== Targeted polar dissolved organic compounds in high-temperature hydrothermal vent fluid, East Pacific Rise 9°50′N ==

High-temperature hydrothermal fluids were sampled by submersible at 9°50′N on the East Pacific Rise on two cruises in 2014. The fluids were filtered, acidified and their dissolved organic matter concentrated on solid-phase extraction cartridges. Selected polar compounds were quantified against authentic standards by liquid chromatography with triple quadrupole mass spectrometry, correcting for extraction losses. Vent fluids mix with surrounding seawater during venting and sampling, so some compounds may come from the ocean rather than from the vent.

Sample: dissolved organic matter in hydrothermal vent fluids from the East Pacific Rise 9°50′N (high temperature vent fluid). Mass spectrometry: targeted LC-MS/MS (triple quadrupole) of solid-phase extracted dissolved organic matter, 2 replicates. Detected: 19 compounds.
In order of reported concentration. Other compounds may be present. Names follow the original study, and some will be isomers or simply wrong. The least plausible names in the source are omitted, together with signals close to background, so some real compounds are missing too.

Rank	Metabolite	Seen in
1	Isoleucine	1/2
2	N-Acetylglutamic acid	1/2
3	4-Hydroxybenzoic acid	2/2
4	2,3-Dihydroxypropane-1-sulfonic acid	2/2
5	Adenosine	2/2
6	Chitotriose	1/2
7	Guanosine	1/2
8	2,3-Dihydroxybenzoic acid	2/2
9	Choline	1/2
10	Pantothenic acid	1/2
11	Kynurenine	1/2
12	Tryptamine	1/2
13	Riboflavin	2/2
14	3-Mercaptopropionic acid	1/2
15	6-Phosphogluconic acid	1/2
16	Xanthosine	1/2
17	NAD+	1/2
18	Dimethylsulfoniopropionate	1/2
19	Xanthine	1/2

The most abundant compound is a branched-chain amino acid. The method does not tell leucine from isoleucine, so that row stands for both. Benzoic acid derivatives (4-hydroxybenzoic and 2,3-dihydroxybenzoic acid) and the sulfonate DHPS rank high, and other sulfur compounds such as 3-mercaptopropionic acid and dimethylsulfoniopropionate are also detected.